== Small molecules in the left ventricle of sham-operated Sprague-Dawley rats (HILIC LC-MS, positive mode) ==

Male Sprague-Dawley rats had a suture passed around the left anterior descending coronary artery without tying it. This sham surgery is the control for the coronary-ligation model of heart failure. Left ventricular tissue was collected 12 weeks later, extracted with cold methanol and analysed by hydrophilic-interaction LC-MS in positive ion mode.

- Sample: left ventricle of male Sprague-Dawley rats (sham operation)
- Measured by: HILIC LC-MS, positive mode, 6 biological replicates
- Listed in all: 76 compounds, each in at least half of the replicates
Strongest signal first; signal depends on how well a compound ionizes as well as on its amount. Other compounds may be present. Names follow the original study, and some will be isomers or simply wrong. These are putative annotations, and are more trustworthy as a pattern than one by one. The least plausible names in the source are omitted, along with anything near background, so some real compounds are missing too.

- Nicotinamide
- Carnitine
- Taurine
- PC 18:1_18:1
- Arginine
- CAR 16:0
- Inosine
- LPC 18:1
- LPE 18:0
- Creatinine
- Glutamic acid
- Glutathione disulfide
- Carnosine
- Anserine
- LPE 16:0
- Cytidine
- 5'-Methylthioadenosine
- Pantothenic acid
- Betaine
- SM 18:1;O2/18:0
- Histidine
- 2-Methylbutyrylcarnitine
- Thiamine monophosphate
- Thiamine
- Phenylalanine
- Cer 18:1;O2/16:0
- N6,N6,N6-Trimethyllysine
- Sphingosine
- Glycerol 3-phosphate
- Guanosine
- Glutathione
- Citrulline
- Leucine
- Uridine
- ADMA
- 3-Methylhistidine
- Phosphocreatine
- LPC 14:0
- PC 16:0_16:0
- Xanthine
- FAD
- Alanine
- Methionine
- gamma-Glu-Glu
- Uracil
- S-Adenosylhomocysteine
- Choline
- AMP
- MG 16:0
- Tyrosine
- EPA
- N-Acetylneuraminic acid
- Riboflavin
- Xanthosine
- Fructose 1,6-bisphosphate
- S-Adenosylmethionine
- Adenosine
- Phosphoethanolamine
- Proline
- Trimethylamine N-oxide
- CAR 10:0
- Glycerophosphocholine
- Phosphocholine
- Phosphoenolpyruvic acid
- Glycerophosphoethanolamine
- Asparagine
- FMN
- Ala-Gln
- Dimethylglycine
- CDP-ethanolamine
- NAD+
- 4-Pyridoxic acid
- Ala-Glu
- Ergothioneine
- ADP-ribose
- ATP

Carnitine and taurine rank near the top, in line with the heart's heavy reliance on fatty acid oxidation and its large taurine pool. Acylcarnitines, creatinine and phosphocreatine, and the histidine dipeptides carnosine and anserine, also point to a working muscle. Nicotinamide's leading position partly reflects how strongly it ionizes in this mode.